HexCer 14:1;O2/20:0

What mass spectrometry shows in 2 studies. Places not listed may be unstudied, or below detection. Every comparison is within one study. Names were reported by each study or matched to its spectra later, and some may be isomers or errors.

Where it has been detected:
* embryo (Anopheles gambiae); 1 study
* wing (Bombyx mori); 1 study

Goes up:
* embryos laid by blood-fed Anopheles gambiae females; 22-24 h vs 4-6 h after laying, dsGFP control embryos: 4.2× (n=3)
* embryos laid by blood-fed Anopheles gambiae females; 36-38 h vs 4-6 h after laying, dsGFP control embryos: 4.2× (n=3)

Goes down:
* wings of Bombyx mori pupae at stage P3; ApoD2 knockout vs wild type: 1.5× (n=4)